**Positive-ion lipid profile of human EDTA blood plasma from fasting healthy adults**

Plasma was prepared by centrifugation of EDTA venous blood from fasting healthy adult volunteers and served as the conventional reference for comparing blood microsampling devices. Lipids were extracted in a single step with methanol/MTBE and analysed by reversed-phase LC-QTOF mass spectrometry in positive ion mode. Annotation used a targeted database built from a human plasma reference material. Plasma lipids are carried mostly in lipoproteins, whose surface is rich in phosphatidylcholine and sphingomyelin and whose core holds triacylglycerols and cholesteryl esters.

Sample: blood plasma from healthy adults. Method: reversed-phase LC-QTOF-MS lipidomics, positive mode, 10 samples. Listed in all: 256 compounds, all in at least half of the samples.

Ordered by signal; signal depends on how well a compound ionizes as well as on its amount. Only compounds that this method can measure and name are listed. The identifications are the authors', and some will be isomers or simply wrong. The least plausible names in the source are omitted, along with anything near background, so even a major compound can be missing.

PC 16:0_18:2; PC 18:1_18:1; PC 16:0_18:1; PC 16:0_20:4; TG 16:0_18:1_18:2; SM 18:1;O2/16:0; TG 16:0_18:1_18:1; PC 18:0_20:4.
PC 16:0_22:6; LPC 16:0; PC 18:1_18:2; TG 16:0_18:2_18:2; PC 16:0_20:3; SM 18:1;O2/24:1; LPC 18:2; TG 54:4.
TG 18:1_18:1_18:1; PC 18:0_18:1; SM 18:1;O2/22:0; PC 18:2_18:2; LPC 18:0; CE 18:2; TG 54:5; TG 50:2.
PC 38:5; SM 42:3;O2; LPC 18:1; PC 18:0_22:6; SM 18:1;O2/24:0; SM 18:2;O2/22:0; TG 50:3; PC O-38:5 or PC P-38:4.
PC O-16:0_20:4; PC O-18:1/20:4 or PC P-18:0/20:4; PC 16:0_16:0; SM 18:1;O2/18:0; SM 18:1;O2/23:0; CE 20:4; PC O-16:1/20:4 or PC P-16:0/20:4; PC O-36:5 or PC P-36:4.
PC O-16:1/18:2 or PC P-16:0/18:2; TG 56:7; TG 52:5; TG 56:6; TG 54:2; SM 18:2;O2/16:0; SM 16:1;O2/22:0 or SM 18:1;O2/20:0; PC 16:0_20:5.
PC 16:0_22:5; TG 54:6; PC 36:4; PC O-34:2 or PC P-34:1; CE 18:1; TG 52:1; PC 18:2_20:4; LPC 20:4.
PC 16:0_16:1; SM 18:1;O2/18:1; SM 18:2;O2/23:0; PC O-38:4 or PC P-38:3; TG 56:8; SM 18:1;O2/14:0; TG 48:1; PC O-18:0/20:4.
PC 38:4; PC O-34:1 or PC P-34:0; PC 40:5; TG 48:2; TG 56:5; SM 18:0;O2/16:0; TG 50:4; PC 16:1_18:2.
PC 14:0_16:0; PC 18:1_20:1; SM 39:1;O2; SM 18:1;O2/22:1; TG 51:2; TG 54:7; PC 18:1_20:3; DG 36:3.
TG 53:3; SM 18:1;O2/15:0; PC 16:0_18:0; PC 18:1_22:6; CE 18:3; PC O-38:6 or PC P-38:5; SM 19:1;O2/22:1; PC O-16:1_22:5 or PC P-16:0_22:5.
PC O-16:1/18:1 or PC P-16:0/18:1; PC 16:0_18:3; TG 51:3; PC 14:0_18:2; PE O-18:1/20:4 or PE P-18:0/20:4; PC 34:3; PE O-16:1_18:2 or PE P-16:0_18:2; DG 34:2.
TG 58:9; DG 18:1_18:1; TG 53:2; PC O-18:0_18:2; PC O-36:3 or PC P-36:2; TG 58:8; PC 18:0_18:3; TG 53:4.
SM 18:2;O2/25:0; SM 18:1;O2/17:0; PC 18:0_22:4; PC O-32:1 or PC P-32:0; PC O-18:1/22:6 or PC P-18:0/22:6; PC O-18:1/18:2 or PC P-18:0/18:2; TG 56:4; PE O-18:2/20:4 or PE P-18:1/20:4.
PE O-16:1/20:4 or PE P-16:0/20:4; PC O-40:6 or PC P-40:5; LPC 20:3; CAR 2:0; CE 20:5; LPC 22:6; TG 52:6; LPC 16:1.
PC 38:7; PC O-20:0_20:4; PC 37:3; PC O-40:5 or PC P-40:4; PC O-20:1_20:4 or PC P-20:0_20:4; TG 49:1; TG 56:3; PC 39:6.
LPC 17:0; PC 38:6; PC 18:0_20:1; PC O-37:5 or PC P-37:4; PC 20:4_20:4; TG 48:4; TG 56:9; TG 48:3.
PC 40:7; PC 16:1_20:4; HexCer 18:1;O2/22:0; PC O-36:2 or PC P-36:1; HexCer 18:1;O2/24:0; CAR 10:0; TG 51:1; SM 18:0;O2/24:1.
DG 34:1; PC 20:3_20:4; TG 54:8; PC 18:2_19:0; PE O-16:1/22:6 or PE P-16:0/22:6; TG 58:6; PC 18:1_22:5; PE O-18:1/22:6 or PE P-18:0/22:6.
LPC 15:0; PC O-36:1 or PC P-36:0; CAR 18:1; PC 18:0_18:0; LPC 14:0; PC 38:3; TG 58:7; PC O-37:4 or PC P-37:3.
PC 14:0_20:4; PC O-40:8 or PC P-40:7; CAR 10:1; CE 22:6; SM 19:1;O2/18:0; PC 31:0; PE 16:0_22:6; LPC O-16:0.
LPC O-16:1 or LPC P-16:0; SM 18:0;O2/22:0; PC O-18:0_20:3; PC 40:6; PC 18:2_18:3; PC 35:3; PC O-40:7 or PC P-40:6; HexCer 18:1;O2/23:0.
PC 40:4; CAR 8:0; PC 16:1_22:6; PE 16:0_20:4; PE O-36:4 or PE P-36:3; PC O-34:0; PC 40:3; PC 20:0_20:2.
PC 37:6; CAR 16:0; SM 18:2;O2/14:0; SM 18:1;O2/25:0; CAR 14:1; PC 18:2_20:5; SM 18:1;O2/26:1; LPC 20:5.
LPC 22:5; PC 39:5; PE O-18:1/18:1 or PE P-18:0/18:1; LPC 20:1; TG 55:3; LPC 18:3; PE 16:0_18:2; PE 18:1_20:4.
CAR 12:1; TG 46:3; PC 42:8; LPC O-18:0; LPC 20:2; PC 14:0_22:6; PC 37:2; HexCer 18:1;O2/16:0.
PE O-38:6 or PE P-38:5: detected in 8 of 10; PC 39:4; TG 58:4; PC O-42:7 or PC P-42:6; TG 53:1; PE O-18:0_20:4; PC 18:1_19:0; SM 40:1;O2.
PE 18:0_18:1; LPE 18:2; PE 18:1_18:2; DG 38:4; CAR 12:0; PC 42:10; LPC 20:0; SM 18:2;O2/18:1.
CE 16:1; PE O-18:1_20:3 or PE P-18:0_20:3; TG 58:3; PE O-38:5 or PE P-38:4; LPE 20:4; LPE 18:0; CE 22:4; PC 14:0_16:1.
SM 18:0;O2/14:0; SM 18:1;O2/12:0; LPE 16:0; CAR 8:1; CAR 14:2; LPE 18:1; LPC 22:4; PC 42:5.
LPE 22:6; PE O-16:1/20:5 or PE P-16:0/20:5; CAR 16:1; DG 32:1; PE O-42:6 or PE P-42:5; DG 36:4; CAR 9:0; PE O-18:2/18:2 or PE P-18:1/18:2: detected in 7 of 10.
CAR 4:0; LPC 24:0; CAR 11:0; CAR 6:0; LPE O-18:1 or LPE P-18:0; LPE O-16:1 or LPE P-16:0; PE 18:0_22:4; LPE O-18:2 or LPE P-18:1.

Phosphatidylcholines dominate, led by PC 16:0_18:2, PC 18:1_18:1 and PC 16:0_18:1, with triacylglycerols such as TG 16:0_18:1_18:2 and SM 18:1;O2/16:0 also high. Cholesteryl linoleate (CE 18:2) is the leading cholesteryl ester, ahead of CE 20:4 and CE 18:1. Neutral lipids like cholesteryl esters ionize relatively poorly, so their rank understates their abundance.